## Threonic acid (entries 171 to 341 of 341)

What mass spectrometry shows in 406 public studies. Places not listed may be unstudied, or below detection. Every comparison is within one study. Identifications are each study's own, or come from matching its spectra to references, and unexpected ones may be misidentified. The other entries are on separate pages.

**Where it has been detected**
skeletal muscle (Mus musculus)	1 study
visceral white adipose tissue (Mus musculus)	1 study
CD8-positive T cells (Mus musculus)	1 study
embryonic stem cells (Mus musculus)	1 study
prostate (Mus musculus)	1 study
fetal serum (Mus musculus)	1 study
cerebral cortex (Mus musculus)	1 study
immortalized bone marrow-derived macrophages (Mus musculus)	1 study
embryonic fibroblasts (Mus musculus)	1 study
urine (Mus musculus)	1 study
induced renal tubular epithelial cells (Mus musculus)	1 study
mIMCD-3 cells (Mus musculus)	1 study
kidney (Mus musculus)	1 study
striatum (Mus musculus)	1 study
leaf (Nicotiana benthamiana)	1 study
leaf (Nicotiana tabacum with Bacillus velezensis)	1 study
leaf (Nicotiana tabacum with Enterobacter hormaechei)	1 study
root (Nicotiana tabacum)	1 study
developing grain (Oryza sativa)	1 study
leaf (Oryza sativa)	1 study
seed (Oryza sativa)	1 study
seedling shoot (Oryza sativa)	1 study
leaf (Osmanthus fragrans)	1 study
longissimus dorsi muscle (Ovis aries)	1 study
fruit (Panax ginseng)	1 study
root (Panicum virgatum with Laccaria bicolor)	1 study
feces (Panthera tigris altaica)	1 study
rhizome (Paris fargesii)	1 study
rhizome (Paris forrestii)	1 study
rhizome (Paris polyphylla)	1 study
rhizome (Paris polyphylla var. yunnanensis)	1 study
cultured cells (Phaeodactylum tricornutum)	1 study
leaf (Pisum sativum)	1 study
leaf (Plantago lanceolata)	1 study
fruiting body (Pleurotus geesteranus)	1 study
root (Populus tremula × Populus tremuloides)	1 study
root (Populus x canescens)	1 study
root (Populus x canescens with Paxillus involutus)	1 study
root (Prunus mume with Prunus persica)	1 study
root (Prunus mume)	1 study
cultured cells (Prymnesium sp.)	1 study
liver (Rattus norvegicus)	1 study
colon (Rattus norvegicus)	1 study
bark (Salix integra)	1 study
bark (Salix miyabeana)	1 study
flower (Salix songarica)	1 study
leaf (Salix songarica)	1 study
bark (Salix × jiangsuensis)	1 study
shoot (Secale cereale)	1 study
intestinal contents (Siniperca chuatsi)	1 study
ovary (Solanum lycopersicum)	1 study
leaf (Solanum tuberosum)	1 study
cultured cells (Staphylococcus aureus)	1 study
sausage (Sus scrofa)	1 study
longissimus dorsi muscle (Sus scrofa)	1 study
heart (Sus scrofa)	1 study
ileum (Sus scrofa)	1 study
cultured cells (Thalassiosira pseudonana)	1 study
cultured cells (Thalassiosira sp.)	1 study
spike (Triticum aestivum)	1 study
leaf (Triticum aestivum)	1 study
cane (Vitis vinifera)	1 study
leaf (Zea mays)	1 study
pasture forage (microbial community)	1 study
rhizosphere (microbial community with Nicotiana tabacum)	1 study
fermented vegetable (microbial community with Brassica napus with Allium chrysanthum)	1 study
supragingival dental plaque (microbial community with Homo sapiens)	1 study
periphyton (microbial community)	1 study

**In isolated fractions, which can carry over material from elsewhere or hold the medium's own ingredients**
seedling, exudate (Arabidopsis thaliana)	1 study
leaf surface, surface wash (Arabidopsis thaliana)	1 study
duodenum, mucus (Camelus bactrianus)	1 study
jejunum, mucus (Camelus bactrianus)	1 study
ileum, mucus (Camelus bactrianus)	1 study
flower, culture medium (Dendrobium officinale)	1 study
cultured cells, culture medium (Enterococcus faecalis)	1 study
urine, extracellular vesicles (Homo sapiens)	1 study
HepaRG cells, culture medium (Homo sapiens)	1 study
hepatocytes, culture medium (Homo sapiens)	1 study
leaf, apoplast (Hordeum vulgare)	1 study
leaf, apoplast (Hordeum vulgare with Xanthomonas translucens)	1 study
cultured cells, culture medium (Klebsiella aerogenes)	1 study
root exudate, culture medium (Medicago sativa)	1 study
cultured cells, culture medium (Morganella morganii)	1 study
MSIE cells, culture medium (Mus musculus)	1 study
root, root exudates (Musa acuminata)	1 study
cultured cells, culture medium (Proteus mirabilis)	1 study
cultured cells, culture medium (Providencia stuartii)	1 study
root, root exudate (Prunus persica)	1 study
cultured cells, culture medium (Staphylococcus aureus)	1 study

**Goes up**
blood serum of mice | control purified diet vs chow, at baseline (0 h) | 1.7x (n=5)
cecal contents of female C57BL/6N mice | DSS-induced colitis vs normal control | 3.5x (n=6)
feces of mice | cefoperazone in drinking water vs clean water | 8.5x (n=5)
feces of mice | non-absorbable antibiotics vs saline, both after total lung irradiation | 3.8x (n=6)
human feces | inflammatory bowel disease vs healthy controls | 4.1x (n=43)
feces of female C57BL/6J mice | antibiotic treatment vs untreated | 16x (n=8)
Huang Suan fermented vegetable made from young rapeseed pods and Allium chrysanthum | fermentation day 10 vs day 0 | 1.6x (n=3)
Huang Suan fermented vegetable made from young rapeseed pods and Allium chrysanthum | fermentation day 15 vs day 0 | 1.7x (n=3)
Huang Suan fermented vegetable made from young rapeseed pods and Allium chrysanthum | fermentation day 20 vs day 0 | 1.9x (n=3)
dehusked grain of Hassawi red rice (Oryza sativa) | hd4 mutant vs wild type | 2.2x (n=3)
heads of mixed-sex adult Drosophila melanogaster on the iso31 background | redeye mutant vs iso31 control | 1.9x (n=5)
kidney of Sprague-Dawley rats | podophyllotoxin (20 mg/kg/day) vs control | 1.8x (n=7)
leaves of 5-week-old Arabidopsis thaliana plants (Col-0 background) | P. syringae DC3000 vs mock (72 h), wild type Col-0 | 2.1x (n=4)
leaves of 5-week-old Arabidopsis thaliana plants (Col-0 background) | P. syringae DC3000 vs mock (72 h), med16 mutant | 1.7x (n=4)
leaves of 5-week-old Arabidopsis thaliana plants (Col-0 background) | P. syringae DC3000 vs mock (72 h), med18 mutant | 2.3x (n=4)
leaves of 5-week-old Arabidopsis thaliana plants (Col-0 background) | P. syringae DC3000 vs mock (72 h), med25 mutant | 1.7x (n=4)
leaves of 5-week-old Arabidopsis thaliana plants (Col-0 background) | P. syringae DC3000 vs mock (72 h), cdk8 mutant | 3.6x (n=4)
leaves of young glasshouse-grown Camelina sativa plants from a diversity panel of accessions | drought (15–20% soil water content) vs well-watered, same accessions | 1.8x (n=34)
right hepatic lobe of mice | lethal-dose etomidate vs control | 2x (n=5)
ovaries of Solanum lycopersicum cv. Micro-Tom plants | pollinated vs unpollinated, 2 days after anthesis, wild type | 2.2x (n=6)
ovaries of Solanum lycopersicum cv. Micro-Tom plants | pollinated vs unpollinated, 4 days after anthesis, wild type | 2.1x (n=6)
ovaries of Solanum lycopersicum cv. Micro-Tom plants | procera mutant vs wild type, unpollinated, 2 days after anthesis | 2.4x (n=6)
human PC-3M prostate cancer cells | KMT9α siRNA knockdown vs control siRNA (72 h) | 2.5x (n=6)
root graft interface of Prunus mume 'Longyan' grafted plants | Prunus mume rootstock vs Prunus persica rootstock | 2.7x (n=6)
preservative-free low-temperature pork sausage in natural porcine casing | storage at 20 °C for 4 days vs day 0 | 2.3x (n=6)
preservative-free low-temperature pork sausage in natural porcine casing | storage at 20 °C for 6 days vs day 0 | 3.5x (n=6)
preservative-free low-temperature pork sausage in natural porcine casing | storage at 20 °C for 8 days vs day 0 | 3.6x (n=6)
preservative-free low-temperature pork sausage in natural porcine casing | storage at 20 °C for 10 days vs day 0 | 2.7x (n=6)
preservative-free low-temperature pork sausage in natural porcine casing | storage at 20 °C for 12 days vs day 0 | 2.8x (n=6)
developing seeds (R6 stage) of field-grown Glycine max | high-oil cultivar Liaodou 90 vs high-protein cultivar Liaodou 84 | 2.1x (n=6)
mature grains of Amaranthus caudatus | cultivar Emerald Tassels vs Coral Fountain | 1.5x (n=3)
whole 11-day-old Arabidopsis thaliana seedlings grown on agar plates | ahp2,3,5 triple mutant vs wild type, without NaCl | 2.9x (n=3)
whole 11-day-old Arabidopsis thaliana seedlings grown on agar plates | arr1,10,12 triple mutant vs wild type, without NaCl | 2.2x (n=3)
whole 11-day-old Arabidopsis thaliana seedlings grown on agar plates | ahp2,3,5 triple mutant vs wild type, both 200 mM NaCl for 24 h | 2.4x (n=3)
whole 11-day-old Arabidopsis thaliana seedlings grown on agar plates | arr1,10,12 triple mutant vs wild type, both 200 mM NaCl for 24 h | 2.2x (n=3)
treated spikelets with rachis from flowering ears of Triticum aestivum | deoxynivalenol vs water mock at 48 h, parent line CM | 1.9x (n=5)
bodies (thorax and abdomen) of adult male Drosophila melanogaster (w1118CS) | high sugar diet (7 days) vs control diet, both refed with glucose | 1.6x (n=5)

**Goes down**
fasting blood plasma of adults in an inpatient feeding trial | ultra-processed diet vs unprocessed diet (2 weeks each, crossover) | 1.8x (n=20)
human EDTA blood plasma from adults in HLA-identical sibling stem cell transplant pairs | transplant recipients without GVHD (day 90) vs healthy sibling donors | 1.5x (n=30)
human EDTA blood plasma from adults in HLA-identical sibling stem cell transplant pairs | transplant recipients at acute GVHD onset vs healthy sibling donors | 1.6x (n=26)
splenic CD8+ T cells from 8-week-old C57BL/6J mice, cultured in vitro | 12 h activation vs naive (0 h) | 1.9x (n=3)
splenic CD8+ T cells from 8-week-old C57BL/6J mice, cultured in vitro | 24 h activation vs naive (0 h) | 2.6x (n=3)
splenic CD8+ T cells from 8-week-old C57BL/6J mice, cultured in vitro | 48 h activation vs naive (0 h) | 2.6x (n=3)
splenic CD8+ T cells from 8-week-old C57BL/6J mice, cultured in vitro | 96 h after activation vs naive (0 h) | 3.5x (n=3)
immortalized mouse embryonic fibroblasts (Pkm2 floxed, Cre-ER) | Pkm2 knockout (4-hydroxytamoxifen-induced Cre-ER) vs wild type | 3.1x (n=4)
feces of mice | ketogenic diet vs control purified diet | 2.2x (n=5)
rosette leaves of four-week-old Arabidopsis thaliana plants | P. syringae infection 12 h vs 0 h, Col-0 | 1.6x (n=6)
leaves (7th leaf, midrib removed, at flower budding) of cigar tobacco Nicotiana tabacum cultivar Haiyan 101 | calcium and magnesium deficiency vs complete Hoagland's solution | 2.2x (n=6)
rosette leaves of soil-grown Arabidopsis thaliana Col-0 plants | stepwise NaCl to 50 mM vs no added salt | 1.5x (n=5)
leaves of 5-week-old Arabidopsis thaliana plants (Col-0 background) | med25 mutant vs wild type, both 72 h after P. syringae infection | 1.6x (n=4)
liver of mouse embryos in late gestation | embryonic day 19.5 vs 15.5 | 2.1x (n=6)
liver of adult male C57BL/6J mice | high-fat diet vs standard diet, NQO1 transgenic | 1.7x (n=5)
resected lung tissue from patients with early-stage lung adenocarcinoma | early-stage lung adenocarcinoma tumour vs paired normal adjacent tissue | 1.9x (n=65)
natural mixed forage grasses from Qinghai alpine pasture | saline-alkali pasture vs non-saline pasture | 2.9x (n=6)
dorsolateral prostate lobes of 24-week-old FVB mice | Hi-MYC vs wild type, both on control diet | 2.4x (n=6)
dorsolateral prostate lobes of 24-week-old FVB mice | Hi-MYC vs wild type, both on high-fat diet | 1.5x (n=6)
roots of field-grown Medicago sativa (alfalfa) on saline-alkali soil | October (5 °C soil, cold acclimation) vs September (20 °C soil), cv. Zhaodong | 1.7x (n=4)
roots of soybean (Glycine max) plants | salt stress vs untreated | 3.9x (n=4)
roots of potted hybrid aspen (Populus tremula × P. tremuloides) plants | prolonged 150 mM NaCl vs water, lhy-10 RNAi line | 3.3x (n=4)
developing grains of field-grown rice (Oryza sativa) | 42 vs 28 days after flowering, cultivar Nipponbare | 1.8x (n=4)
developing grains of field-grown rice (Oryza sativa) | 14 vs 7 days after flowering, cultivar 9311 | 11x (n=4)
shoots of Lotus burttii B303 plants | NaCl up to 150 mM vs no added salt | 1.9x (n=6)
shoots of Lotus corniculatus var. San Gabriel plants | NaCl up to 150 mM vs no added salt | 3.2x (n=6)
shoots of Lotus filicaulis plants | NaCl up to 150 mM vs no added salt | 2.7x (n=6)
shoots of Lotus japonicus Gifu B129 plants | NaCl up to 150 mM vs no added salt | 1.8x (n=6); this study has 2 more such comparisons
shoots of Lotus burttii B303 plants | gradual NaCl stress up to 150 mM vs control | 2.3x (n=6)
shoots of Lotus corniculatus var. San Gabriel plants | gradual NaCl stress up to 150 mM vs control | 2.6x (n=6)
shoots of Lotus filicaulis plants | gradual NaCl stress up to 150 mM vs control | 3.3x (n=6)
shoots of Lotus japonicus Gifu B-129 plants | gradual NaCl stress up to 150 mM vs control | 2.5x (n=6)
shoots of Lotus uliginosus var. LE G27 plants | gradual NaCl stress up to 150 mM vs control | 3x (n=6)
shoots of 28-day-old soil-grown Lotus japonicus Gifu plants | gradual acclimation to 100 mM NaCl vs no salt | 1.6x (n=7)
shoots of 28-day-old soil-grown Lotus japonicus Gifu plants | 50 mM NaCl from germination vs no salt | 1.8x (n=7)
shoots of 28-day-old soil-grown Lotus japonicus Gifu plants | 75 mM NaCl from germination vs no salt | 1.7x (n=5)
shoots of soil-grown Lotus japonicus Gifu plants at 28 days | 50 mM NaCl from day 8 vs no salt | 1.5x (n=6)
shoots of soil-grown Lotus japonicus Gifu plants at 28 days | NaCl stepwise to 100 mM vs no salt | 1.6x (n=6)
shoots of soil-grown Lotus japonicus Gifu plants at 28 days | 25 mM NaCl from germination vs no salt | 1.6x (n=5)
shoots of soil-grown Lotus japonicus Gifu plants at 28 days | 50 mM NaCl from germination vs no salt | 1.7x (n=6)
shoots of soil-grown Lotus japonicus Gifu plants at 28 days | 75 mM NaCl from germination vs no salt | 1.9x (n=4)
treated spikelets with rachis from flowering ears of Triticum aestivum | deoxynivalenol vs water mock at 24 h, cultivar Remus | 1.5x (n=5)
treated spikelets with rachis from flowering ears of Triticum aestivum | deoxynivalenol vs water mock at 24 h, near-isogenic line C3 | 1.6x (n=5)
tempe made from Glycine max soybeans fermented with a Rhizopus starter | sonication 45 min at 20 °C vs no sonication | 1.5x (n=3)

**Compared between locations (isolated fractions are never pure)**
Salix songarica | flower vs leaf, both from Shihezi | 1.7x lower (n=3)